== Metabolites in nasal cavity swabs from healthy adults (negative-ion LC-MS) ==

Nasal cavity swabs from healthy Han Chinese adults aged 18–44 were extracted with cold methanol–water and profiled by untargeted reverse-phase LC-MS/MS in negative ionization mode. The healthy donors served as controls in a study of depression. Annotations come from spectral library matching, so identities are putative.

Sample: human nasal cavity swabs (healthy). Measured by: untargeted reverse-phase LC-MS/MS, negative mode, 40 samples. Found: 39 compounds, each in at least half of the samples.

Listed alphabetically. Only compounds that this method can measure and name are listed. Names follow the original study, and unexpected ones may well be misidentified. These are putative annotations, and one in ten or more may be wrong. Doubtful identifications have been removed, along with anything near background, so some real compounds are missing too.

metabolite,seen_in
alpha-Linolenic acid,40/40
Aspartic acid,40/40
Behenic acid,39/40
Benzoic acid,40/40
Capric acid,40/40
Cholesterol sulfate,40/40
Docosahexaenoic acid,40/40
FA 20:1,40/40
Glutathione disulfide,31/40
Glycine,40/40
Lauric acid,40/40
Linoleic acid,40/40
LPC 16:0,40/40
LPC 18:0,40/40
LPC 18:1,39/40
LPC 18:2,33/40
LPE 18:0,40/40
LPE 18:1,40/40
LPE 20:4,40/40
LPI 18:0,40/40
Malic acid,40/40
Myristic acid,40/40
PC 16:0_18:0,40/40
PC 16:0_18:1,40/40
PC 16:0_20:4,40/40
PC 18:0_20:4,40/40
PE 18:0_18:1,40/40
Pentadecanoic acid,40/40
Phenylalanine,40/40
PI 16:0_18:2,39/40
PI 16:0_20:4,36/40
PI 18:0_20:4,35/40
PS 18:0_18:1,40/40
Pseudouridine,37/40
Serine,40/40
Succinic acid,40/40
Tyrosine,39/40
Uric acid,40/40
Urocanic acid,40/40

The list mixes free fatty acids, lysophospholipids and diacyl phospholipids with small polar metabolites such as amino acids, organic acids, pseudouridine and uric acid. Cholesterol sulfate and urocanic acid are typical of epidermal material, so the swabs probably also picked up skin-surface material from the nasal vestibule along with mucosal secretions.